**Metabolites in blood plasma of patients with MSI-H/dMMR gastrointestinal cancer (negative-ion reverse-phase LC-MS)**

Baseline blood plasma was collected from patients with microsatellite instability-high or mismatch-repair-deficient gastrointestinal cancer before anti-PD-1/PD-L1 immunotherapy. The study links gut microbes and circulating metabolites to whether patients respond to these checkpoint inhibitors. The metabolites were extracted with cold methanol and measured by untargeted LC-MS in negative ion mode, and samples from all patients are combined here.

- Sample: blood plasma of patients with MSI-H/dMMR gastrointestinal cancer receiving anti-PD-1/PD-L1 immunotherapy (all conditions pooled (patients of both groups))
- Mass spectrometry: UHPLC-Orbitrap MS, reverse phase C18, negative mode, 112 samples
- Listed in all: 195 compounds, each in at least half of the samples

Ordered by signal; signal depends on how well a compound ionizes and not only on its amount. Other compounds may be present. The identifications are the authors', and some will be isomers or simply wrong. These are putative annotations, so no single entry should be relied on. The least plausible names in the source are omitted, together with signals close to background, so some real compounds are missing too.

| rank | metabolite |
| --- | --- |
| 1 | Oleic acid |
| 2 | Palmitic acid |
| 3 | Linoleic acid |
| 4 | Stearic acid |
| 5 | Palmitoleic acid |
| 6 | Citric acid |
| 7 | Lactic acid |
| 8 | Myristic acid |
| 9 | alpha-Linolenic acid |
| 10 | Phosphate |
| 11 | p-Cresol sulfate |
| 12 | Arachidonic acid |
| 13 | Heptadecanoic acid |
| 14 | FA 20:2 |
| 15 | Sulfate |
| 16 | Uric acid |
| 17 | PI 18:0_20:4 |
| 18 | Leucine |
| 19 | Isoleucine |
| 20 | Docosahexaenoic acid |
| 21 | FA 20:3 |
| 22 | Valine |
| 23 | FA 20:1 |
| 24 | Tryptophan |
| 25 | Lauric acid |
| 26 | FA 17:1 |
| 27 | 3-Hydroxybutyric acid |
| 28 | FA 22:5 |
| 29 | Pentadecanoic acid |
| 30 | FA 22:4 |
| 31 | Ketoleucine |
| 32 | LPE 18:2 |
| 33 | Rhamnose |
| 34 | Glucose |
| 35 | Tyrosine |
| 36 | N-Acetylglutamine |
| 37 | LPE 20:4 |
| 38 | Proline |
| 39 | Phenylalanine |
| 40 | LPE 16:0 |
| 41 | Glutamine |
| 42 | Indoxyl sulfate |
| 43 | Glutamic acid |
| 44 | Histidine |
| 45 | Pyruvic acid |
| 46 | Cholesterol sulfate |
| 47 | LPI 20:4 |
| 48 | Glycochenodeoxycholic acid |
| 49 | LPE 18:1 |
| 50 | FA 14:1 |
| 51 | Pyroglutamic acid |
| 52 | Arginine |
| 53 | Creatinine |
| 54 | Threonic acid |
| 55 | LPI 18:2 |
| 56 | 3-Hydroxyisovaleric acid |
| 57 | Malic acid |
| 58 | PI 16:0_18:2 |
| 59 | Arachidic acid |
| 60 | Deoxycholic acid |
| 61 | Hippuric acid |
| 62 | Chenodeoxycholic acid |
| 63 | Alanine |
| 64 | Nonanoic acid |
| 65 | Lysine |
| 66 | Capric acid |
| 67 | Acetylglycine |
| 68 | Ornithine |
| 69 | Uridine |
| 70 | S1P |
| 71 | EPA |
| 72 | Ascorbic acid |
| 73 | LPI 16:0 |
| 74 | beta-Alanine |
| 75 | LPI 18:1 |
| 76 | Methionine |
| 77 | Hydroxyphenyllactic acid |
| 78 | 2-Oxoglutaric acid |
| 79 | Gluconic acid |
| 80 | Succinic acid |
| 81 | Glycerol |
| 82 | Bilirubin |
| 83 | FA 24:4 |
| 84 | Arabinonic acid |
| 85 | LPC 16:0 |
| 86 | 4-Vinylphenol sulfate |
| 87 | Glycocholic acid |
| 88 | N-Acetylaspartic acid |
| 89 | 2-Hydroxyglutaric acid |
| 90 | Ursodeoxycholic acid |
| 91 | FA 22:1 |
| 92 | Glyceric acid |
| 93 | Thr-Ala |
| 94 | FA 13:0 |
| 95 | Indole-3-propionic acid |
| 96 | Quinolinic acid |
| 97 | Serine |
| 98 | FA 24:5 |
| 99 | Cholic acid |
| 100 | LPI 20:3 |
| 101 | Glucuronic acid |
| 102 | Valeric acid |
| 103 | Protocatechuic acid |
| 104 | 4-Ethylphenyl sulfate |
| 105 | Hypoxanthine |
| 106 | PI 18:0_22:6 |
| 107 | Citrulline |
| 108 | Pipecolic acid |
| 109 | Oxalic acid |
| 110 | Stearidonic acid |
| 111 | Gluconolactone |
| 112 | PG 16:0_18:1 |
| 113 | FA 22:2 |
| 114 | 5-Acetamidovaleric acid |
| 115 | Glycerophosphocholine |
| 116 | gamma-Glu-Gly |
| 117 | LPC 18:2 |
| 118 | Indole-3-acetic acid |
| 119 | Creatine |
| 120 | Glycoursodeoxycholic acid |
| 121 | Xanthine |
| 122 | N-Acetylneuraminic acid |
| 123 | N-Acetylglutamic acid |
| 124 | Undecanoic acid |
| 125 | Asparagine |
| 126 | LPG 18:1 |
| 127 | 3-Hydroxydecanoic acid |
| 128 | Sorbitol |
| 129 | 3-Phosphoglyceric acid |
| 130 | Taurochenodeoxycholic acid |
| 131 | Cytidine |
| 132 | LPS 18:0 |
| 133 | 4-Pyridoxic acid |
| 134 | N-Formylmethionine |
| 135 | Glutaric acid |
| 136 | N-Acetyllysine |
| 137 | LPI 22:6 |
| 138 | LPE O-16:0 |
| 139 | LPE O-18:0 |
| 140 | N-Methylhistidine |
| 141 | Hydrocinnamic acid |
| 142 | Biliverdin |
| 143 | Indoleacrylic acid |
| 144 | PI 16:0_22:6 |
| 145 | PI 17:0_20:4 |
| 146 | Sucrose or Lactose |
| 147 | LPE 16:1 |
| 148 | Adipic acid |
| 149 | LPI 22:5 |
| 150 | Hexadecanedioic acid |
| 151 | 4-Acetamidobutanoic acid |
| 152 | Hydroxyoctanoic acid |
| 153 | ADMA |
| 154 | Homocysteine |
| 155 | Urocanic acid |
| 156 | N-Oleoyl taurine |
| 157 | Caffeic acid |
| 158 | LPC 20:4 |
| 159 | FA 24:6 |
| 160 | LPS 20:4 |
| 161 | Erythritol |
| 162 | 4-Hydroxyphenylacetic acid |
| 163 | LPC 20:3 |
| 164 | LPG 16:0 |
| 165 | Mevalonic acid |
| 166 | Met-Phe |
| 167 | LPS 18:1 |
| 168 | N-Palmitoyltaurine |
| 169 | 5-Methyluridine |
| 170 | Kynurenine |
| 171 | LPI 17:0 |
| 172 | N-Acetylmethionine |
| 173 | 3alpha,7alpha-Dihydroxycoprostanic acid |
| 174 | Salicylic acid |
| 175 | 4-Hydroxybenzoic acid |
| 176 | 5-Hydroxyindoleacetic acid |
| 177 | 1-Methyladenosine |
| 178 | Phe-Trp |
| 179 | Glu-Phe |
| 180 | Kynurenic acid |
| 181 | N-Acetyltyrosine |
| 182 | Sebacic acid |
| 183 | LPI 20:2 |
| 184 | Lithocholic acid |
| 185 | LPI 22:4 |
| 186 | Taurocholic acid |
| 187 | 5-Hydroxytryptophan |
| 188 | 3-Methoxytyrosine |
| 189 | Phe-Leu |
| 190 | Inosine |
| 191 | Phe-Phe |
| 192 | 5-Hydroxytryptophol |
| 193 | Ile-Arg |
| 194 | Tauroursodeoxycholic acid |
| 195 | Gly-Phe |

Long-chain free fatty acids such as oleic, palmitic, linoleic and stearic acid lead the ranking, which fits their strong ionization in negative mode. Citrate, lactate and branched-chain amino acids follow. Several compounds made by gut bacteria or from their products also appear, including p-cresol sulfate, indoxyl sulfate, hippuric acid and secondary bile acids such as deoxycholic acid.